## PC 40:5

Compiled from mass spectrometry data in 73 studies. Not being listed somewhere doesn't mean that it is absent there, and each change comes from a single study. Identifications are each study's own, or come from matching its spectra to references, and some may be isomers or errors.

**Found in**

blood plasma (Homo sapiens); 11 studies
blood serum (Homo sapiens); 10 studies
liver (Mus musculus); 5 studies
heart (Mus musculus); 5 studies
blood plasma (Macaca mulatta with Plasmodium knowlesi); 2 studies
whole body (Anopheles coluzzii with Plasmodium falciparum); 1 study
wing (Bombyx mori); 1 study
young adult (Caenorhabditis elegans); 1 study
blood serum (Canis lupus familiaris); 1 study
lung (Canis lupus familiaris); 1 study
lung (Canis lupus familiaris with Toxocara canis); 1 study
hindgut (Cyprinus carpio); 1 study
hindgut (Cyprinus carpio with Aeromonas hydrophila); 1 study
peripheral blood mononuclear cells (Homo sapiens); 1 study
blood (Homo sapiens); 1 study
Huh7 cells (Homo sapiens); 1 study
iPSC-derived neural cells (Homo sapiens); 1 study
skeletal muscle (Homo sapiens); 1 study
heart left ventricle (Homo sapiens); 1 study
colorectal tumor (Homo sapiens); 1 study
neuroblastoma PDX-derived organoid cells (Homo sapiens); 1 study
kidney (Homo sapiens); 1 study
breast milk (Homo sapiens); 1 study
colorectal cancer organoids (Homo sapiens); 1 study
HEK293 cells (Homo sapiens); 1 study
esophageal squamous cell carcinoma cells (Homo sapiens); 1 study
corpus callosum (Homo sapiens); 1 study
monocyte-derived macrophages (Homo sapiens with Mycobacterium tuberculosis); 1 study
colon (Macaca fascicularis); 1 study
blood plasma (Macaca fascicularis with Plasmodium knowlesi); 1 study
bone marrow plasma (Macaca fascicularis with Plasmodium knowlesi); 1 study
blood plasma (Macaca mulatta with Plasmodium coatneyi); 1 study
bone marrow plasma (Macaca mulatta with Plasmodium knowlesi); 1 study
gastrocnemius muscle (Mus musculus); 1 study
blood plasma (Mus musculus); 1 study
C2C12 cells (Mus musculus); 1 study
blood serum (Mus musculus); 1 study
stomach (Mus musculus); 1 study
brown adipose tissue (Mus musculus); 1 study
kidney (Mus musculus); 1 study
cerebral cortex (Mus musculus); 1 study
alveolar macrophages (Mus musculus); 1 study
ovary (Mytilus edulis); 1 study
testis (Mytilus edulis); 1 study
skeletal muscle satellite cells (Ovis aries); 1 study
blood plasma (Rattus norvegicus); 1 study
blood serum (Sus scrofa); 1 study

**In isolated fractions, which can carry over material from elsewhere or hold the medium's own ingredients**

retina, photoreceptor outer segments (Danio rerio); 1 study
bone marrow, blood plasma (Macaca mulatta with Plasmodium knowlesi); 1 study
BV-2 cells, culture medium (Mus musculus); 1 study
hepatocytes, lipid droplets (Mus musculus); 1 study
SK-N-SH cells, virions (Tick-borne encephalitis virus with Homo sapiens); 1 study

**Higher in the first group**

Scd1 knockout vs wild type, both differentiated with 10 µM oleic acid — mouse C2C12 cells — 1.5x (n=3)

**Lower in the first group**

brown adipocyte-like differentiation (96 h) vs undifferentiated, wild type — mouse C2C12 cells — 1.7x (n=3)
ischemia-reperfusion injury (45 days) vs uninjured, aged mice — kidneys of male C57BL/6J mice — 2.1x (n=3)

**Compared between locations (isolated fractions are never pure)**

ovary vs testis — Mytilus edulis — 2.2x lower (n=43)